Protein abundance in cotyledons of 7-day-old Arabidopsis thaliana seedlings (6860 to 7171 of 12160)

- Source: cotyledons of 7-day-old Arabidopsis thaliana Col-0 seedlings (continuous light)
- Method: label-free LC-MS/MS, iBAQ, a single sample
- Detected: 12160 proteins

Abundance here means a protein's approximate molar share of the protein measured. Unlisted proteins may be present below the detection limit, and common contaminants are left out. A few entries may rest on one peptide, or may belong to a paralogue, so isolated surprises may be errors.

At2g41250 (Haloacid dehalogenase-like hydrolase (HAD) superfamily protein): 3 ppm; BUB3.1 (Mitotic checkpoint protein BUB3.1): 3 ppm; At2g39360 (Probable receptor-like protein kinase At2g39360): 3 ppm; TOZ (Protein TORMOZ EMBRYO DEFECTIVE): 3 ppm; At4g39510 ((thale cress) hypothetical protein): 3 ppm; GDPD2 (Glycerophosphodiester phosphodiesterase GDPD2): 3 ppm; FLX (Protein FLC EXPRESSOR): 3 ppm; EML4 (Protein EMSY-LIKE 4): 3 ppm; OBE4 (Protein OBERON 4): 3 ppm; MPK15 (Mitogen-activated protein kinase 15): 3 ppm; CKB3 (Casein kinase II subunit beta-3): 3 ppm; AT2G17930: 3 ppm; TIC (Protein TIME FOR COFFEE): 3 ppm; At5g18760 (At5g18760): 3 ppm.
XPO1B (Protein EXPORTIN 1B): 3 ppm; At1g08220 (AT1G08220-like protein): 3 ppm; GCP3 (Gamma-tubulin complex component 3): 3 ppm; ASK1 (Shaggy-related protein kinase alpha): 3 ppm; At1g73350 (Ankyrin repeat protein): 3 ppm; CYCL1-1 (Cyclin-L1-1): 3 ppm; SAC1 (Phosphatidylinositol-3-phosphatase SAC1): 3 ppm; AT5G13240: 3 ppm; QSOX1 (Sulfhydryl oxidase 1): 3 ppm; At1g01970 (Pentatricopeptide repeat-containing protein At1g01970): 3 ppm; GSTF12 (Glutathione S-transferase F12): 3 ppm; TIM21 (Probable mitochondrial import inner membrane translocase subunit TIM21): 3 ppm; AAP19-2 (AP-1 complex subunit sigma-2): 3 ppm; CYP90A1 (3beta,22alpha-dihydroxysteroid 3-dehydrogenase): 3 ppm.
At1g60620 (DNA-directed RNA polymerases I and III subunit RPAC1): 3 ppm; At5g15880 (At5g15880): 3 ppm; At1g73750 (Alpha/beta hydrolase family protein): 3 ppm; KIN14J (Kinesin-like protein KIN-14J): 3 ppm; At2g25620 (Probable protein phosphatase 2C 22): 3 ppm; TCP5 (Transcription factor TCP5): 3 ppm; CPK29 (Calcium-dependent protein kinase 29): 3 ppm; LIP5 (Protein HOMOLOG OF MAMMALIAN LYST-INTERACTING PROTEIN 5): 3 ppm; AT1G50120: 3 ppm; RDM4 (RNA-directed DNA methylation 4): 3 ppm; OCT6 (Organic cation/carnitine transporter 6): 3 ppm; TOL5 (TOM1-like protein 5): 3 ppm; At4g02630 (non-specific serine/threonine protein kinase): 3 ppm; At1g77260 (Probable methyltransferase PMT10): 3 ppm.
GLE1 (mRNA export factor GLE1): 3 ppm; At2g35736 (Uncharacterized protein): 3 ppm; At5g05960 (AT5G05960 protein): 3 ppm; PUX9 (Plant UBX domain-containing protein 9): 3 ppm; At4g39420 (Spatacsin carboxy-terminus protein): 3 ppm; AT1G28530: 3 ppm; TRZ1 (tRNase Z TRZ1): 3 ppm; AMSH3 (AMSH-like ubiquitin thioesterase 3): 3 ppm; BIG1 (Brefeldin A-inhibited guanine nucleotide-exchange protein 1): 3 ppm; At1g11905 (Endoplasmic reticulum transmembrane protein): 3 ppm; CYP63 (Peptidyl-prolyl cis-trans isomerase CYP63): 3 ppm; WIP3 (WPP domain-interacting protein 3): 3 ppm; At3g17340 (ARM repeat superfamily protein): 3 ppm; At3g46280 (Uncharacterized protein At3g46280): 3 ppm.
BLH4 (BEL1-like homeodomain protein 4): 3 ppm; At5g41940 (Rab-GAP TBC domain-containing protein): 3 ppm; At5g22050 ((thale cress) hypothetical protein): 3 ppm; GEK1 (D-aminoacyl-tRNA deacylase): 3 ppm; PLP3B (Thioredoxin domain-containing protein PLP3B): 2.9 ppm; GUX2 (UDP-glucuronate:xylan alpha-glucuronosyltransferase 2): 2.9 ppm; NUP50B (Nuclear pore complex protein NUP50B): 2.9 ppm; UPL1 (E3 ubiquitin-protein ligase UPL1): 2.9 ppm; PAO3 (Polyamine oxidase 3): 2.9 ppm; MED10B (Mediator of RNA polymerase II transcription subunit 10b): 2.9 ppm; NOB1 (RNA-binding NOB1-like protein): 2.9 ppm; ATI2 (ATG8-interacting protein 2): 2.9 ppm; NUP107 (Nuclear pore complex protein NUP107): 2.9 ppm; CPK9 (Calcium-dependent protein kinase 9): 2.9 ppm.
ABA4 (Protein ABA DEFICIENT 4, chloroplastic): 2.9 ppm; EXL1 (Protein EXORDIUM-like 1): 2.9 ppm; At4g13270 (Uncharacterized protein AT4g13270): 2.9 ppm; PNG1 (Peptide-N(4)-(N-acetyl-beta-glucosaminyl)asparagine amidase): 2.9 ppm; DRM3 (Probable inactive DNA (cytosine-5)-methyltransferase DRM3): 2.9 ppm; AGM2 (Arabinogalactan O-methyltransferase 2): 2.9 ppm; At5g22620 (Probable 2-carboxy-D-arabinitol-1-phosphatase): 2.9 ppm; SCAMP3 (Secretory carrier-associated membrane protein 3): 2.9 ppm; At2g17350 (At2g17350): 2.9 ppm; RPS15AE (Small ribosomal subunit protein uS8my): 2.9 ppm; TBR (Protein trichome birefringence): 2.9 ppm; AT5G58740: 2.9 ppm; IPI:B4: 2.9 ppm; GLCAT14A (Beta-glucuronosyltransferase GlcAT14A): 2.9 ppm.
At4g38260 ((thale cress) hypothetical protein): 2.9 ppm; AT5G37480: 2.9 ppm; MTA (N(6)-adenosine-methyltransferase MT-A70-like): 2.9 ppm; At1g15860 (Defective in cullin neddylation protein): 2.9 ppm; At3g15940 (Glycosyl transferase family 1 domain-containing protein): 2.9 ppm; ARPC1A (Actin-related protein 2/3 complex subunit 1A): 2.9 ppm; At2g27060 (Leucine-rich repeat protein kinase family protein): 2.9 ppm; At4g27620 (Intracellular protein transporter): 2.9 ppm; GCP2 (Gamma-tubulin complex component 2): 2.9 ppm; At5g05570 (V-SNARE coiled-coil homology domain-containing protein): 2.9 ppm; CM2 (Chorismate mutase 2): 2.9 ppm; At3g46540 (ENTH/VHS family protein): 2.9 ppm; At3g01380 (GPI ethanolamine phosphate transferase 1): 2.9 ppm; At5g14710 ((thale cress) hypothetical protein): 2.9 ppm.
At2g42230 (TBCC domain-containing protein 1): 2.9 ppm; At5g52620 (Putative F-box protein At5g52620): 2.9 ppm; At2g29260 (Tropinone reductase homolog At2g29260, chloroplastic): 2.9 ppm; PIRL6 (Plant intracellular Ras-group-related LRR protein 6): 2.9 ppm; At1g30890 (Integral membrane HRF1 family protein): 2.9 ppm; At5g49530 (SIN-like family protein): 2.9 ppm; At2g39400 (Serine aminopeptidase S33 domain-containing protein): 2.9 ppm; At3g12640 (RNA binding (RRM/RBD/RNP motifs) family protein): 2.9 ppm; At5g49220 ((thale cress) hypothetical protein): 2.9 ppm; HAG1 (Histone acetyltransferase GCN5): 2.9 ppm; SMXL8 (Protein SMAX1-LIKE 8): 2.9 ppm; At1g16700 (NADH dehydrogenase [ubiquinone] iron-sulfur protein 8-B, mitochondrial): 2.9 ppm; CKB1 (Casein kinase II subunit beta-1): 2.9 ppm; RH36 (DEAD-box ATP-dependent RNA helicase 36): 2.9 ppm.
AT5G41020: 2.9 ppm; AAE2 (Isovalerate--CoA ligase AAE2): 2.9 ppm; WRKY1 (WRKY transcription factor 1): 2.9 ppm; At4g27740 (Protein yippee-like At4g27740): 2.9 ppm; At4g31570 (Nucleoporin): 2.9 ppm; At3g01810 (Uncharacterized protein At3g01810): 2.9 ppm; EXL5 (Protein EXORDIUM-like 5): 2.9 ppm; ATG12B (Ubiquitin-like protein ATG12B): 2.9 ppm; AT1G24560: 2.9 ppm; MKK4 (Mitogen-activated protein kinase kinase 4): 2.9 ppm; NHL2 (NDR1/HIN1-like protein 2): 2.9 ppm; At5g05210 (AT5g05210/K2A11_8): 2.9 ppm; BHLH80 (Transcription factor bHLH80): 2.9 ppm; SUS6 (Sucrose synthase 6): 2.9 ppm.
At1g73650 (Steroid 5-alpha reductase C-terminal domain-containing protein): 2.9 ppm; AHL15 (AT-hook motif nuclear-localized protein 15): 2.9 ppm; At2g34090 (MEE18): 2.9 ppm; OFUT35 (O-fucosyltransferase 35): 2.9 ppm; ARR1 (Two-component response regulator ARR1): 2.9 ppm; At2g36410 (Expressed protein): 2.9 ppm; FIP2 (FH protein interacting protein FIP2): 2.8 ppm; At1g04555 (Transmembrane protein): 2.8 ppm; At3g09100 (mRNA guanylyltransferase): 2.8 ppm; PER52 (Peroxidase 52): 2.8 ppm; GLCNAC1PUT2 (UDP-N-acetylglucosamine diphosphorylase 2): 2.8 ppm; NEK5 (Serine/threonine-protein kinase Nek5): 2.8 ppm; IDN2 (Protein INVOLVED IN DE NOVO 2): 2.8 ppm; OCT5 (Organic cation/carnitine transporter 5): 2.8 ppm.
At5g35400 (tRNA pseudouridine synthase): 2.8 ppm; At1g05720 (Selenoprotein F): 2.8 ppm; VIP5 (Protein RTF1 homolog): 2.8 ppm; At3g12030 (Calcium load-activated calcium channel): 2.8 ppm; PBL4 (Probable serine/threonine-protein kinase PBL4): 2.8 ppm; ILL3 (IAA-amino acid hydrolase ILR1-like 3): 2.8 ppm; ELC (Protein ELC): 2.8 ppm; SMG7 (Nonsense-mediated mRNA decay factor SMG7): 2.8 ppm; ESV1 (Protein EARLY STARVATION 1, chloroplastic): 2.8 ppm; PIRL1 (Plant intracellular Ras-group-related LRR protein 1): 2.8 ppm; HST1 (Protein HASTY 1): 2.8 ppm; GPC1 (Glycerophosphocholine acyltransferase 1): 2.8 ppm; CKA1 (Casein kinase II subunit alpha-1): 2.8 ppm; At3g20920 (Translocation protein SEC62): 2.8 ppm.
At5g25270 (Ubiquitin-like superfamily protein): 2.8 ppm; PCMP-H89 (Putative pentatricopeptide repeat-containing protein At5g13230, mitochondrial): 2.8 ppm; OEP61 (Outer envelope protein 61): 2.8 ppm; CPK27 (Calcium-dependent protein kinase 27): 2.8 ppm; LPP3 (Putative lipid phosphate phosphatase 3, chloroplastic): 2.8 ppm; At1g06200 (Peptidase S24/S26A/S26B/S26C family protein): 2.8 ppm; ARAC1 (Rac-like GTP-binding protein ARAC1): 2.8 ppm; At1g67660 (Restriction endonuclease, type II-like superfamily protein): 2.8 ppm; At3g61480 (Quinoprotein amine dehydrogenase, beta chain-like RIC1-like guanyl-nucleotide exchange factor): 2.8 ppm; At1g53400 (AT1G53400 protein): 2.8 ppm; EMB1270 (Pentatricopeptide repeat-containing protein At3g18110, chloroplastic): 2.8 ppm; At5g08320 (At5g08320): 2.8 ppm; ALA3 (Phospholipid-transporting ATPase 3): 2.8 ppm; At4g25660 (At4g25660): 2.8 ppm.
PHYLLO (Protein PHYLLO, chloroplastic): 2.8 ppm; AVT3A (Amino acid transporter AVT3A): 2.8 ppm; KLCR2 (Protein KINESIN LIGHT CHAIN-RELATED 2): 2.8 ppm; APUM4 (Pumilio homolog 4): 2.8 ppm; RH16 (DEAD-box ATP-dependent RNA helicase 16): 2.8 ppm; At4g20720 (GD3B): 2.8 ppm; At1g35190 (Fe2OG dioxygenase domain-containing protein): 2.8 ppm; SRF5 (Protein STRUBBELIG-RECEPTOR FAMILY 5): 2.8 ppm; SAC3B (SAC3 family protein B): 2.8 ppm; SBT2.1 (Subtilisin-like protease SBT2.1): 2.8 ppm; RPT6B (26S proteasome regulatory subunit 8 homolog B): 2.8 ppm; At3g29170 ((thale cress) hypothetical protein): 2.8 ppm; At3g08980 (Mitochondrial inner membrane protease subunit 2): 2.8 ppm; SFH3 (Phosphatidylinositol/phosphatidylcholine transfer protein SFH3): 2.8 ppm.
GID1B (Gibberellin receptor GID1B): 2.8 ppm; TTL3 (Inactive TPR repeat-containing thioredoxin TTL3): 2.8 ppm; PILS3 (Protein PIN-LIKES 3): 2.8 ppm; At2g25270 (Uncharacterized protein At2g25270): 2.8 ppm; At1g02370 (Pentatricopeptide repeat-containing protein At1g02370, mitochondrial): 2.8 ppm; GNT2 (Alpha-1,6-mannosyl-glycoprotein 2-beta-N-acetylglucosaminyltransferase): 2.8 ppm; TCP10 (Transcription factor TCP10): 2.8 ppm; CYP71B36 (Cytochrome P450 71B36): 2.8 ppm; At5g57610 (Protein kinase domain-containing protein): 2.8 ppm; SERGT1 (Peptidyl serine alpha-galactosyltransferase): 2.8 ppm; CNGC6 (Probable cyclic nucleotide-gated ion channel 6): 2.8 ppm; At3g17365 (S-adenosyl-L-methionine-dependent methyltransferases superfamily protein): 2.8 ppm; GH3.10 (Indole-3-acetic acid-amido synthetase GH3.10): 2.8 ppm; VP22-1 (Vacuolar protein sorting-associated protein 22 homolog 1): 2.8 ppm.
At1g03280 (TFIIE-alpha 1): 2.8 ppm; At1g67325 (RanBP2-type zinc finger protein At1g67325): 2.8 ppm; FPP3 (Filament-like plant protein 3): 2.8 ppm; ARR9 (Two-component response regulator ARR9): 2.8 ppm; RPP5 (Disease resistance protein RPP5): 2.8 ppm; At5g62340 ((thale cress) hypothetical protein): 2.8 ppm; AT3G62200: 2.8 ppm; At3g21610 (Acid phosphatase/vanadium-dependent haloperoxidase-related protein): 2.8 ppm; PRT1 (E3 ubiquitin-protein ligase PRT1): 2.7 ppm; PCMP-E95 (Pentatricopeptide repeat-containing protein At3g22150, chloroplastic): 2.7 ppm; KAKU4 (Protein KAKU4): 2.7 ppm; At1g21370 ((thale cress) hypothetical protein): 2.7 ppm; At1g03210 (Uncharacterized protein): 2.7 ppm; At5g53800 (Uncharacterized protein): 2.7 ppm.
At5g17280 ((thale cress) hypothetical protein): 2.7 ppm; At1g22800 (Putative methyltransferase At1g22800, mitochondrial): 2.7 ppm; UBA2B (UBP1-associated protein 2B): 2.7 ppm; VPS15 (Serine/threonine-protein kinase VPS15): 2.7 ppm; CIPK3 (CBL-interacting serine/threonine-protein kinase 3): 2.7 ppm; At2g30710 (Expressed protein): 2.7 ppm; MO2 (Monooxygenase 2): 2.7 ppm; SAP11 (Zinc finger AN1 and C2H2 domain-containing stress-associated protein 11): 2.7 ppm; ITPK2 (Inositol-tetrakisphosphate 1-kinase 2): 2.7 ppm; At4g29240 (Cell wall hydroxyproline-rich glycoprotein): 2.7 ppm; RER1A (Protein RER1A): 2.7 ppm; CPK8 (Calcium-dependent protein kinase 8): 2.7 ppm; At2g45260 (Myosin-4 protein (DUF641)): 2.7 ppm; CCR4-6 (Carbon catabolite repressor protein 4 homolog 6): 2.7 ppm.
At3g08947 (ARM repeat superfamily protein): 2.7 ppm; At3g56820 (AT3g56820/T8M16_150): 2.7 ppm; SRK2I (Serine/threonine-protein kinase SRK2I): 2.7 ppm; COL4 (Zinc finger protein CONSTANS-LIKE 4): 2.7 ppm; At3g11620 (Alpha/beta-Hydrolases superfamily protein): 2.7 ppm; NRPA2 (DNA-directed RNA polymerase I subunit 2): 2.7 ppm; At3g06610 (DNA-binding enhancer protein-like protein): 2.7 ppm; THE1 (Receptor-like protein kinase THESEUS 1): 2.7 ppm; JMJ14 (Lysine-specific demethylase JMJ14): 2.7 ppm; At2g10950 (BSD domain-containing protein): 2.7 ppm; At1g17130 (Splicing factor YJU2): 2.7 ppm; HHP3 (Heptahelical transmembrane protein 3): 2.7 ppm; CCZ1A (Vacuolar fusion protein CCZ1 homolog A): 2.7 ppm; PAT18 (Protein S-acyltransferase 18): 2.7 ppm.
SNX2B (Sorting nexin 2B): 2.7 ppm; At2g19340 (Uncharacterized protein At2g19340): 2.7 ppm; NPSN12 (Novel plant SNARE 12): 2.7 ppm; CYP78A9 (Cytochrome P450 78A9): 2.7 ppm; GT-3B (Trihelix transcription factor GT-3b): 2.7 ppm; AT3G44850: 2.7 ppm; FEN1 (Flap endonuclease 1): 2.7 ppm; AT5G62360: 2.7 ppm; SIGB (RNA polymerase sigma factor sigB): 2.7 ppm; YLS8 (Thioredoxin-like protein YLS8): 2.7 ppm; At3g03305 (Putative metallophosphoesterase At3g03305): 2.7 ppm; At1g51580 ((thale cress) hypothetical protein): 2.7 ppm; ATG4A (Cysteine protease ATG4a): 2.7 ppm; At1g71780 (WD repeat protein): 2.7 ppm.
At5g10620 (Putative RNA methyltransferase At5g10620): 2.7 ppm; At4g23590 (Probable aminotransferase TAT4): 2.7 ppm; OM64 (Outer envelope protein 64, mitochondrial): 2.7 ppm; At1g76200 (NADH dehydrogenase [ubiquinone] 1 beta subcomplex subunit 2): 2.7 ppm; NLE1 (Notchless protein homolog): 2.7 ppm; BGLU46 (Beta-glucosidase 46): 2.7 ppm; TCP21 (Transcription factor TCP21): 2.7 ppm; CYP57 (Peptidyl-prolyl cis-trans isomerase CYP57): 2.7 ppm; AHP5 (Histidine-containing phosphotransfer protein 5): 2.7 ppm; BEN1 (Protein BRI1-5 ENHANCED 1): 2.7 ppm; TOPP6 (Serine/threonine-protein phosphatase PP1 isozyme 6): 2.7 ppm; BTS (Zinc finger protein BRUTUS): 2.7 ppm; At1g30660 (Primase homolog protein): 2.7 ppm; At1g23205 ((thale cress) hypothetical protein): 2.7 ppm.
AT3G47580: 2.7 ppm; At4g29400 (Oxidoreductase/transition metal ion-binding protein (DUF3531)): 2.7 ppm; At2g31725 ((thale cress) hypothetical protein): 2.7 ppm; MBD6 (Methyl-CpG-binding domain-containing protein 6): 2.7 ppm; PRA1A3 (PRA1 family protein A3): 2.7 ppm; LECRK17 (L-type lectin-domain containing receptor kinase I.7): 2.7 ppm; UBC32 (Ubiquitin-conjugating enzyme E2 32): 2.7 ppm; MAPR4 (Membrane-associated progesterone-binding protein 4): 2.7 ppm; At5g22100 (Probable RNA 3'-terminal phosphate cyclase-like protein): 2.7 ppm; LPE1 (Protein LOW PHOTOSYNTHETIC EFFICIENCY 1, chloroplastic): 2.7 ppm; PP2C42 (Probable protein phosphatase 2C 42): 2.6 ppm; PRORP3 (Proteinaceous RNase P 3): 2.6 ppm; At3g55960 ((thale cress) hypothetical protein): 2.6 ppm; VTI12 (Vesicle transport v-SNARE 12): 2.6 ppm.
At3g57340 (J domain-containing protein): 2.6 ppm; At3g13940 (DNA binding / DNA-directed RNA polymerase): 2.6 ppm; SMD3A (Small nuclear ribonucleoprotein SmD3a): 2.6 ppm; FATB (Palmitoyl-acyl carrier protein thioesterase, chloroplastic): 2.6 ppm; NUP133 (Nuclear pore complex protein NUP133): 2.6 ppm; At2g21440 (Expressed protein): 2.6 ppm; HEN1 (Small RNA 2'-O-methyltransferase): 2.6 ppm; PER19 (Peroxidase 19): 2.6 ppm; At1g54610 (Probable serine/threonine-protein kinase At1g54610): 2.6 ppm; HIC (3-ketoacyl-CoA synthase 13): 2.6 ppm; At3g45630 (Uncharacterized protein): 2.6 ppm; At2g03780 (At2g03780): 2.6 ppm; POT7 (Potassium transporter 7): 2.6 ppm; CSLD3 (Cellulose synthase-like protein D3): 2.6 ppm.
At3g51270 (Serine/threonine-protein kinase RIO2): 2.6 ppm; At4g01090 (AT4G01090 protein): 2.6 ppm; At5g18920 (CHCH domain-containing protein): 2.6 ppm; UGT71B2 (UDP-glycosyltransferase 71B2): 2.6 ppm; KIN14E (Kinesin-like protein KIN-14E): 2.6 ppm; TAF4B (Transcription initiation factor TFIID subunit 4b): 2.6 ppm; MED19A (Mediator of RNA polymerase II transcription subunit 19a): 2.6 ppm; CYP23 (Peptidyl-prolyl cis-trans isomerase CYP23): 2.6 ppm; HAB2 (Protein phosphatase 2C 7): 2.6 ppm; AT3G13740: 2.6 ppm; PDIL1-5 (Protein disulfide isomerase-like 1-5): 2.6 ppm; PVA43 (Vesicle-associated protein 4-3): 2.6 ppm; OSCA1.8 (Hyperosmolality-gated Ca2+ permeable channel 1.8): 2.6 ppm; MTPC4 (Metal tolerance protein C4): 2.6 ppm.
SEC61G3 (Protein transport protein Sec61 subunit gamma-3): 2.6 ppm; EMB514 (Protein EMBRYO DEFECTIVE 514): 2.6 ppm; CRK41 (Cysteine-rich receptor-like protein kinase 41): 2.6 ppm; SIZ1 (E3 SUMO-protein ligase SIZ1): 2.6 ppm.